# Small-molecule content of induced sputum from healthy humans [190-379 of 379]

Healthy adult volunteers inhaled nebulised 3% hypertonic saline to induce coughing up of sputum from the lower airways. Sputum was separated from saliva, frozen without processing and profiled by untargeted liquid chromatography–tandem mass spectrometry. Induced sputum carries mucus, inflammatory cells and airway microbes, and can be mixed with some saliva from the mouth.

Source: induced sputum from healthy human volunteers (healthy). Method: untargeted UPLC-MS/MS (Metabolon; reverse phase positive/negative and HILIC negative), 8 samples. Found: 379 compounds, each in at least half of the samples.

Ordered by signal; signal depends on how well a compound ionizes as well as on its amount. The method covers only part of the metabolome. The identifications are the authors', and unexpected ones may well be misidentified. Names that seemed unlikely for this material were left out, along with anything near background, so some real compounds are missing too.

| molecule | detected in |
| --- | --- |
| Phenylacetic acid | 8/8 |
| Ile-Gly | 8/8 |
| PE 16:0_18:2 | 7/8 |
| Succinylcarnitine | 8/8 |
| Fumaric acid | 8/8 |
| Indole-3-acetic acid | 8/8 |
| Leu-Gln | 7/8 |
| 3-Hydroxybutyric acid | 8/8 |
| Maleic acid | 8/8 |
| Ribose | 8/8 |
| PC P-16:0/18:1 | 8/8 |
| PE P-18:0/18:2 | 6/8 |
| Deoxycytidine | 6/8 |
| His-Ala | 8/8 |
| PE P-16:0/18:2 | 6/8 |
| Methylmalonic acid | 8/8 |
| PE 18:0_20:4 | 6/8 |
| Hippuric acid | 8/8 |
| Quinic acid | 8/8 |
| p-Cresol sulfate | 8/8 |
| LPE P-18:1 | 5/8 |
| 3-Methylxanthine | 6/8 |
| Phytosphingosine | 7/8 |
| Pantothenic acid | 8/8 |
| Agmatine | 8/8 |
| SM 18:1;O2/22:0 | 8/8 |
| 1-Pyrroline-5-carboxylic acid | 8/8 |
| beta-Citrylglutamic acid | 8/8 |
| Acisoga | 8/8 |
| CAR 18:0 | 8/8 |
| Phe-Gly | 7/8 |
| 2-Hydroxyisocaproic acid | 8/8 |
| N1-Acetylspermine | 8/8 |
| Tyr-Gly | 7/8 |
| LPI 18:1 | 5/8 |
| Imidazolelactic acid | 8/8 |
| Ribonic acid | 7/8 |
| N-Acetylglutamic acid | 8/8 |
| Pseudouridine | 8/8 |
| 7-Methylxanthine | 8/8 |
| 3-Phosphoglyceric acid | 7/8 |
| DG 16:0_16:0 | 7/8 |
| Isobutyrylcarnitine | 8/8 |
| DG 18:0_18:2 | 5/8 |
| PC P-16:0/20:4 | 6/8 |
| Dihydrothymine | 8/8 |
| LPI 18:0 | 6/8 |
| MG 17:0 | 8/8 |
| Methylsuccinic acid | 8/8 |
| 3-Hydroxybutyrylcarnitine | 7/8 |
| PC 18:2_18:2 | 7/8 |
| 4-Guanidinobutanoic acid | 8/8 |
| Glutaric acid | 8/8 |
| Fructose | 7/8 |
| CAR 6:0 | 8/8 |
| Histamine | 6/8 |
| CAR 8:0 | 8/8 |
| PS 18:0_18:1 | 8/8 |
| 3-Hydroxyhexadecanoic acid | 7/8 |
| 3-Hydroxystearic acid | 8/8 |
| Cytosine | 8/8 |
| gamma-Glu-Gln | 6/8 |
| SM 38:1;O2 | 7/8 |
| PE P-18:1/18:1 | 6/8 |
| Palmitamide | 8/8 |
| Mannitol or Sorbitol | 8/8 |
| Caprylic acid | 4/8 |
| N2-Acetylornithine | 7/8 |
| MG 15:0 | 7/8 |
| Arabonic acid or Xylonic acid | 8/8 |
| 3-Hydroxymyristic acid | 8/8 |
| 1-Methylnicotinamide | 8/8 |
| DG 16:0_20:4 | 5/8 |
| 3-Hydroxypyridine sulfate | 8/8 |
| 3-Hydroxyisovaleric acid | 7/8 |
| Homoarginine | 7/8 |
| CAR 5:0 | 8/8 |
| PC 16:0_18:3 | 5/8 |
| CAR 14:1 | 7/8 |
| PG 18:0_18:1 | 7/8 |
| HexCer 18:1;O2/18:0 | 4/8 |
| CAR 12:0 | 7/8 |
| Gulonic acid | 8/8 |
| Catechol sulfate | 8/8 |
| CAR 10:0 | 8/8 |
| N-Acetylthreonine | 8/8 |
| 3-Methyl-2-oxovaleric acid | 7/8 |
| Deoxyguanosine | 6/8 |
| Maltotriose | 8/8 |
| Cystine | 5/8 |
| Palmitoylcholine | 5/8 |
| Thymine | 8/8 |
| Glucuronic acid | 7/8 |
| Leu-Gly | 4/8 |
| Pyridoxal | 8/8 |
| Salicylic acid | 8/8 |
| PI 16:0_18:1 | 5/8 |
| Arabitol or Xylitol | 7/8 |
| 5'-Methylthioadenosine | 7/8 |
| N-Acetylmethionine | 8/8 |
| Sedoheptulose | 6/8 |
| PE 16:0_20:4 | 5/8 |
| DG 18:2_18:2 | 6/8 |
| Phenylacetylglutamine | 6/8 |
| epsilon-(gamma-Glutamyl)lysine | 6/8 |
| PE P-18:1/18:2 | 4/8 |
| 2-Hydroxy-3-methylpentanoic acid | 8/8 |
| Homocitrulline | 8/8 |
| Ethylmalonic acid | 8/8 |
| 3-Hydroxydecanoic acid | 8/8 |
| 4-Acetamidobutanoic acid | 8/8 |
| Thymidine | 8/8 |
| Glycerophosphoinositol | 7/8 |
| gamma-Tocopherol or beta-Tocopherol | 5/8 |
| Azelaic acid | 8/8 |
| 3-Methylcytidine | 6/8 |
| 3-Hydroxyisobutyric acid | 8/8 |
| Phenylpyruvic acid | 8/8 |
| 3-Ureidopropionic acid | 6/8 |
| N-Acetyltaurine | 8/8 |
| Imidazoleacetic acid | 6/8 |
| Cortisone | 8/8 |
| PS 18:0_20:4 | 5/8 |
| Sucrose | 7/8 |
| O-Sulfotyrosine | 8/8 |
| Nicotinamide riboside | 6/8 |
| CAR 14:0 | 5/8 |
| Xanthosine | 8/8 |
| Mannose | 5/8 |
| Dihydroxyacetone phosphate | 5/8 |
| 3-Hydroxydodecanoic acid | 8/8 |
| N-Acetylphenylalanine | 8/8 |
| PC P-16:0/18:2 | 5/8 |
| Nornicotine | 8/8 |
| LPI 16:0 | 5/8 |
| CAR 10:1 | 5/8 |
| N-Acetylasparagine | 8/8 |
| PI 18:0_18:1 | 6/8 |
| Dimethyl sulfone | 6/8 |
| 2-Methylcitric acid or Homocitric acid | 8/8 |
| Suberic acid | 8/8 |
| 2-Aminoadipic acid | 8/8 |
| 3-Hydroxy-2-ethylpropionic acid | 8/8 |
| Indoxyl sulfate | 8/8 |
| 2-Hydroxylauric acid | 8/8 |
| Gln-Leu | 7/8 |
| Phe-Ala | 4/8 |
| Sedoheptulose 7-phosphate | 6/8 |
| NAE 14:0 | 8/8 |
| N5-Acetylornithine | 8/8 |
| 5-Methyluridine | 8/8 |
| LPA 18:0 | 4/8 |
| Erythritol | 8/8 |
| N6-Methyladenosine | 5/8 |
| N6-Acetyllysine | 8/8 |
| 3-Hydroxyhexanoic acid | 8/8 |
| Dodecanedioic acid | 8/8 |
| N-Acetyltyrosine | 8/8 |
| MG 18:3 | 4/8 |
| LPA 18:1 | 4/8 |
| N-Acetylleucine | 8/8 |
| gamma-Glu-Leu | 8/8 |
| Quinolinic acid | 4/8 |
| 1-Methylxanthine | 5/8 |
| N2,N2-Dimethylguanosine | 4/8 |
| N-Formylmethionine | 8/8 |
| LPI 20:4 | 5/8 |
| Dehydroepiandrosterone sulfate | 8/8 |
| gamma-Glu-Thr | 4/8 |
| Ethanolamine | 5/8 |
| Deoxyuridine | 7/8 |
| N6-Carbamoylthreonyladenosine | 8/8 |
| 2-Aminophenol sulfate | 6/8 |
| 1,7-Dimethyluric acid | 6/8 |
| Carbamoylaspartic acid | 7/8 |
| PC 16:1_18:2 | 6/8 |
| Indole-3-propionic acid | 7/8 |
| C-Glycosyltryptophan | 8/8 |
| gamma-Glu-Phe | 7/8 |
| 2-Hydroxydecanoic acid | 4/8 |
| Indolelactic acid | 4/8 |
| 2-Methylguanosine | 5/8 |
| 1-Methyluric acid | 4/8 |
| 5-Acetylamino-6-amino-3-methyluracil | 5/8 |
| S-Methylcysteine | 4/8 |
| Sebacic acid | 4/8 |
| N-Acetylvaline | 5/8 |
| 4-Methylcatechol sulfate | 7/8 |
| CMPF | 5/8 |
| 1-Methylimidazoleacetic acid | 4/8 |